Title: Metabolite changes in Aspergillus fumigatus mycelia after doxycycline repression of methionine synthase (metH tetOFF) versus wild type

Methionine synthase (MetH) makes methionine from homocysteine by taking a methyl group from 5-methyl-tetrahydrofolate, linking sulfur amino acid metabolism to the folate one-carbon pool used for purine synthesis. In the metH tetOFF strain, the gene is driven by a promoter that doxycycline switches off. The tetOFF strain and the wild-type isolate ATCC 46645 were grown for 16 h in minimal medium and then for 6 h more with doxycycline. Methionine was supplied to limit adaptation to methionine starvation, so the comparison reflects loss of enzyme activity rather than lack of methionine.

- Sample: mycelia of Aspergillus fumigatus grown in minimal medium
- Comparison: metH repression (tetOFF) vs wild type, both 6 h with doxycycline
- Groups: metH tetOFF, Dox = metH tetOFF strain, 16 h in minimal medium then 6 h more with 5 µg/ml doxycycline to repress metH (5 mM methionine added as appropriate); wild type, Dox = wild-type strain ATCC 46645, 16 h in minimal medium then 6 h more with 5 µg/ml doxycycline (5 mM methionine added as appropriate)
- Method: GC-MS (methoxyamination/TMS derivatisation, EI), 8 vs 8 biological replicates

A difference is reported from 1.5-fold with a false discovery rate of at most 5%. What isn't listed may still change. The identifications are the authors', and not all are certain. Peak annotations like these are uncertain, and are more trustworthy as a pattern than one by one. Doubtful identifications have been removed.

Of 42 compounds compared, 1 was higher and none lower in “metH tetOFF, Dox” than in “wild type, Dox”.

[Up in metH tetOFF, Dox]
- Pyruvic acid | 3x, 8/8 agree, q=0.009

Pyruvic acid was higher in mycelia that lost MetH than in doxycycline-treated wild type. Pyruvate gave one of the weaker signals in this survey.